# Metabolites annotated in heads of adult male Drosophila melanogaster by negative-mode HILIC LC-MS

Heads were collected from wild-type male fruit flies at 3 days and 30 days of adult age, pooled across both ages for this list, and extracted with cold acetonitrile–methanol–water. Extracts were separated by hydrophilic interaction chromatography and ionised in negative mode, which favours acids, phosphates and nucleotides. Names come from matching tandem spectra to a small standard library and then extending annotations through neighbours in a metabolic reaction network, so some entries list several candidate names for a single peak.

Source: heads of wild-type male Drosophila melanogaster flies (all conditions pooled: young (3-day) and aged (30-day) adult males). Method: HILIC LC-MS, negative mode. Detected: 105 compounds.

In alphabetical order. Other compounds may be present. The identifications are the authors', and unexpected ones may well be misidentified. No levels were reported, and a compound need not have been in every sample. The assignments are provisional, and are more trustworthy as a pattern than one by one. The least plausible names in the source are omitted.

- 2',3'-Cyclic CMP or cCMP or CMP
- 2',3'-Cyclic GMP or cGMP or GMP
- 2-Amino-6-oxoheptanedioic acid or N-Acetylglutamic acid or 1-Pyrroline-4-hydroxy-2-carboxylic acid
- 2-Hydroxyglutaric acid
- 2-Methylserine or Threonine
- 2-Oxoglutaric acid or 5-Hydroxy-2,4-dioxopentanoic acid
- 3-Cyanoalanine or Histidine or 3-(Pyrazol-1-yl)alanine
- 3-Hydroxykynurenine or 5-Hydroxykynurenine
- 3-Hydroxypropanoic acid or Dihydroxyacetone or Mannose
- 4'-Phosphopantothenic acid
- 4-Acetamidobutanoic acid
- 4-Phosphoerythronic acid or 6-Phosphogluconic acid
- 5'-Methylthioadenosine
- 6-Amino-2-oxohexanoic acid or 4-Acetamidobutanoic acid or 5-Amino-3-oxohexanoic acid
- Adenine
- Adenosine
- ADP-ribose
- Alanine or beta-Alanine
- Allantoin
- AMP or DAHP or N-Acetylglutamyl phosphate
- Arginine
- Asparagine
- Aspartic acid
- Biopterin
- cAMP
- Capric acid
- CAR 8:0
- CDP-choline
- CDP-ethanolamine
- Cellobiose or Maltose or Lactose
- Chloroacetic acid or Succinic acid or Glycerol 1,2-cyclic phosphate
- Citrulline or gamma-Glutamyl-beta-aminopropiononitrile
- Cytidine
- Deoxyadenosine
- Deoxyinosine
- Dihydroxyacetone phosphate or Ribose 5-phosphate or Glyceraldehyde 3-phosphate
- DOPA
- Fructose 1,6-bisphosphate
- Fructose or Rhamnonic acid or Fuconic acid
- Fumaric acid
- GABA or N-Methylalanine or N-Ethylglycine
- Galactinol or Sucrose or Trehalose
- Galactose 1-phosphate or Glucose 1-phosphate or Erythrose 4-phosphate
- gamma-Linolenic acid or alpha-Linolenic acid or Palmitic acid
- GDP-mannose
- Glucosamine or Galactosamine or 1-Amino-1-deoxy-scyllo-inositol
- Glucose or Allose or Mannose
- Glutamic acid
- Glutamine or Isoglutamine
- Glutathione
- Glutathione disulfide
- Glycerol 3-phosphate or Glycerol 2-phosphate
- Glycerophosphoethanolamine or 1-Aminopropan-2-ol O-phosphate or N-Methylethanolamine phosphate
- Glycine
- GMP
- Guanosine
- Histidine
- Hypoxanthine
- IMP
- Inosine
- Kynurenic acid
- Lactic acid
- Lauric acid
- Linoleic acid
- Lyxose or Arabinose or Xylose
- Malic acid
- Maltose 6'-phosphate or 6-Phospho-beta-D-glucosyl-(1,4)-D-glucose or Trehalose 6-phosphate
- Mannitol or Sorbitol or Iditol
- Mannose 1-phosphate or Glucose 6-phosphate or Mannose 6-phosphate
- Methionine
- Methionine sulfoxide
- Myristic acid
- N-Acetylaspartic acid
- N-Acetylglutamic acid
- O-Acetylserine or Glutamic acid
- Oleic acid or Vaccenic acid
- Ornithine or 2,4-Diaminopentanoic acid
- Palmitic acid
- Palmitoleic acid
- Pantothenic acid
- Phenylalanine
- Phosphoenolpyruvic acid
- Phosphoethanolamine
- Proline
- Pseudouridine
- Pyridoxal 5'-phosphate
- Pyroglutamic acid or 1-Pyrroline-3-hydroxy-5-carboxylic acid
- Riboflavin
- Ribose
- Ribulose 5-phosphate or Arabinose 5-phosphate or Xylulose 1-phosphate
- S-Adenosylhomocysteine
- Serine
- Sorbose or Fructose or Glucose
- Stearic acid
- Succinic acid
- Sucrose or Cellobiose or Trehalose
- Sucrose or Trehalose or Isomaltose
- Taurine
- Tryptophan
- UDP-glucuronic acid
- UDP-N-acetylglucosamine
- UMP
- Uracil
- Xanthine or 3-Methyl-2-oxobutanoic acid or 5-Oxopentanoic acid
- Xanthosine

The list includes central carbon metabolites, such as glycolytic and pentose phosphate intermediates and TCA cycle acids, as well as purine and pyrimidine nucleotides and nucleosides. Trehalose, the main circulating sugar of insects, appears among the disaccharide candidates. 3-Hydroxykynurenine (listed with its 5-hydroxy isomer), a precursor of the ommochrome eye pigments, fits fly head tissue, and kynurenic acid from the same pathway is also present. No amounts are given, so the order of entries says nothing about abundance.